# Salivary metabolites of adolescents with dental caries and obesity, negative-ion LC-MS

Whole saliva was collected from 12- to 15-year-old adolescents who had both dental caries and obesity but were not sleep-deprived. In a cross-sectional study of how sleep deprivation relates to the oral and gut microbiota in this comorbidity, they served as the comparison group for peers who were also sleep-deprived. Metabolites were extracted with cold methanol/acetonitrile and profiled by untargeted reverse-phase liquid chromatography-mass spectrometry in negative ion mode.

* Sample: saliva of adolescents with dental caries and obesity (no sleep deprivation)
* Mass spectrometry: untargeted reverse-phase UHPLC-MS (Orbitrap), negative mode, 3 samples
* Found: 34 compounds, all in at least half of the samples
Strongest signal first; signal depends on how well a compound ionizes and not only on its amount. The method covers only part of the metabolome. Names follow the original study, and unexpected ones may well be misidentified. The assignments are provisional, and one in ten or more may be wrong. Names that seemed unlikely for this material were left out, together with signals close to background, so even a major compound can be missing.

| Rank | Name |
| --- | --- |
| 1 | N-Acetylneuraminic acid |
| 2 | Citric acid |
| 3 | Gluconic acid |
| 4 | Ile-Ile |
| 5 | 3-Hydroxydodecanoic acid |
| 6 | 3-Hydroxymyristic acid |
| 7 | Uric acid |
| 8 | Gly-Tyr |
| 9 | Glucose |
| 10 | LPE 20:4 |
| 11 | LPE 18:2 |
| 12 | Leu-Tyr |
| 13 | Glucose 1-phosphate |
| 14 | 4-Hydroxyphenyllactic acid |
| 15 | Phenol sulfate |
| 16 | Glycerol 3-phosphate |
| 17 | 3-Hydroxyhexadecanoic acid |
| 18 | Phe-Leu |
| 19 | Azelaic acid |
| 20 | LPE 16:1 |
| 21 | Phenyllactic acid |
| 22 | N-Acetylgalactosamine |
| 23 | 9,12,13-TriHOME |
| 24 | 2-Hydroxyisocaproic acid |
| 25 | 3-Hydroxyoctanoic acid |
| 26 | Succinic acid |
| 27 | Val-Phe |
| 28 | p-Cresol sulfate |
| 29 | Phenylalanine |
| 30 | 9,10-DiHOME |
| 31 | Leu-Ala |
| 32 | Val-Val |
| 33 | Ala-Ile |
| 34 | Suberic acid |

N-acetylneuraminic acid (sialic acid) ranks first, which fits saliva, where mucins and other glycoproteins carry abundant sialylated glycans. A series of 3-hydroxy fatty acids (C8, C12, C14 and C16) is detected. The C12–C16 forms are typical building blocks of bacterial lipid A and may partly reflect the oral microbiota, though such acids also arise as intermediates of fatty acid oxidation. Saliva also carries dietary residues, so some sugars and organic acids may come from food as well as from host or microbial metabolism.